Title: Fecal metabolites of sham-operated C57BL/6 mice, positive-mode LC-MS

These are feces of male and female C57BL/6 mice that underwent a sham operation, the surgical control for gallbladder removal. The mice then spent six weeks on an experimental diet, with food available only during the dark phase. Bile stored in the gallbladder is normally released in pulses at feeding, which shapes bile acid cycling between liver and intestine. Metabolites were profiled by untargeted reversed-phase LC-MS in positive ion mode.

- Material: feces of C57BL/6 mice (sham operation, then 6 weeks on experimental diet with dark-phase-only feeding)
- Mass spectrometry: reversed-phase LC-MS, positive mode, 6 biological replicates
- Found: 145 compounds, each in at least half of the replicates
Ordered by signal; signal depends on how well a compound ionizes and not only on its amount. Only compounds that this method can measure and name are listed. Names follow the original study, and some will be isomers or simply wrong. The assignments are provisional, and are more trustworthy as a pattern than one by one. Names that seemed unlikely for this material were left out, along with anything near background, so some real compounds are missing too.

- Phenylalanine
- Nicotinic acid
- beta-Muricholic acid
- Ursodeoxycholic acid
- Tryptophan
- MG 18:1
- Proline
- Tyrosine
- Glutamic acid
- Hypoxanthine
- Citrulline
- 5-Aminopentanoic acid
- N-Acetylglucosamine
- Creatinine
- Valine
- Creatine
- Lysine
- Maltose
- MG 16:0
- Urocanic acid
- Glutamine
- Docosapentaenoic acid
- Trigonelline
- Thymine
- Betaine
- 5-Hydroxyindoleacetic acid
- CAR 18:1
- Oleoyl ethanolamide
- Choline
- Threonine
- 9-OxoODE
- LPE 18:2
- 7-Methylguanine
- CAR 16:0
- Methionine
- Indole
- Palmitoylethanolamide
- Val-Pro
- Daidzein
- CAR 18:2
- Nicotinamide
- Ala-Ala
- Pyridoxine
- Glycitein
- Propionylglycine
- Guanidoacetic acid
- Pipecolic acid
- Gly-Phe
- Histidine
- N6-Acetyllysine
- Methionine sulfoxide
- 3-Ureidopropionic acid
- Methylimidazoleacetic acid
- Cytidine
- 4-Guanidinobutanoic acid
- Phytosphingosine
- Genistein
- Ala-Ile
- gamma-Glu-Gln
- Phenethylamine
- N-Acetylcadaverine
- Taurocholic acid
- Carnitine
- Inosine
- Acetylglycine
- Val-Phe
- Thiamine
- MG 18:3
- gamma-Glu-Glu
- Sphingosine
- 1-Methyladenine
- Deoxyguanosine
- Adenosine
- Pyroglutamic acid
- N-Acetylhistamine
- N6,N6,N6-Trimethyllysine
- Ala-Pro
- 2-Aminoadipic acid
- Pyridoxal
- Gly-Val
- N8-Acetylspermidine
- N-Acetylhistidine
- trans-4-Hydroxyproline
- 4-Pyridoxic acid
- N-Acetylornithine
- Ala-Gln
- 3-Hydroxy-3-methylglutaric acid
- 4-Acetamidobutanoic acid
- GABA
- Ala-Tyr
- Serine
- Imidazolelactic acid
- LPE 16:1
- Leu-Ala
- N-Acetylaspartic acid
- Ala-Val
- N-Acetylphenylalanine
- 2-Methylbutyrylcarnitine
- N-Acetylleucine
- Cytosine
- Deoxycytidine
- Taurolithocholic acid
- Stearoyl ethanolamide
- Val-Ser
- LPC 15:0
- Deoxyadenosine
- 9,10-DiHOME
- Pyridoxamine
- Indole-3-acetic acid
- Stercobilin
- Gly-Tyr
- CAR 18:0
- CAR 4:0
- Histamine
- N1-Methyl-4-pyridone-3-carboxamide
- LPE 16:0
- Asparagine
- Allolithocholic acid
- 1-Methylguanosine
- Ala-Lys
- 1-Methylhistidine
- LPE 18:3
- 1-Methylxanthine
- Gly-Pro
- Nicotinic acid riboside
- Dihydroferulic acid
- LPE 22:6
- N-Acetyltryptophan
- Ala-Trp
- Kynurenine
- Hypotaurine
- MG 14:0
- Isocitric acid
- dAMP
- N-Acetylarginine
- Cyclo(Pro-Tyr)
- 5'-Methylthioadenosine
- MG 20:4
- Tyramine
- Spermine
- Agmatine
- Hydroxylysine
- Diaminopimelic acid
- dTMP
- LPA 18:0

Phenylalanine tops the positive-mode list, followed by nicotinic acid. β-Muricholic acid, a rodent-specific bile acid, and ursodeoxycholic acid come next, and free amino acids such as tryptophan, proline, tyrosine and glutamic acid also rank high. The soy isoflavones daidzein, glycitein and genistein come from the feed, and microbial products such as indole and 5-aminopentanoic acid are also detected.